Amino acids and biogenic amines in venous blood plasma of rhesus macaques at the first sampling point of a Plasmodium knowlesi infection study

Venous blood was drawn under ketamine sedation from rhesus macaques inoculated with Plasmodium knowlesi sporozoites, at the first of five scheduled time points. Plasma was analysed with a targeted liquid chromatography tandem mass spectrometry panel for amino acids and biogenic amines.

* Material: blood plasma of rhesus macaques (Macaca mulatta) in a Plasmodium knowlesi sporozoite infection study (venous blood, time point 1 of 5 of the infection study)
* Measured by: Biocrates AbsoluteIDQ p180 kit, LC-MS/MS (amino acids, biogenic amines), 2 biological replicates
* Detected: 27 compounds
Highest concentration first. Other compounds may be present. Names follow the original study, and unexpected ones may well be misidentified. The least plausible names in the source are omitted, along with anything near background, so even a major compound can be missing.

* Glutamine
* Alanine
* Proline
* Leucine
* Valine
* Lysine
* Serine
* Isoleucine
* Histidine
* Arginine
* Phenylalanine
* Creatinine
* Threonine
* Taurine
* Ornithine
* Tyrosine
* Tryptophan
* Asparagine
* Glutamic acid
* Citrulline
* trans-4-Hydroxyproline
* N-Acetylornithine
* Kynurenine
* Methionine sulfoxide
* 2-Aminoadipic acid
* ADMA
* Spermine

Glutamine leads the list by a wide margin, followed by alanine, proline and the branched-chain amino acids leucine and valine. Creatinine, ornithine and citrulline are measured alongside the protein amino acids, while spermine and ADMA are at trace levels.